TG 18:0_18:2_22:6

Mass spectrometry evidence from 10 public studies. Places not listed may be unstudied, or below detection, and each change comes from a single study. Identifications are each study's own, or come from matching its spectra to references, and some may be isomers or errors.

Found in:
- liver (Mus musculus) | 3 studies
- coelomic fluid (Azumapecten farreri) | 1 study
- skin wound (Mus musculus) | 1 study
- blood plasma (Mus musculus) | 1 study
- skin (Mus musculus) | 1 study
- heart (Mus musculus) | 1 study
- kidney (Mus musculus) | 1 study
- liver (Sus scrofa) | 1 study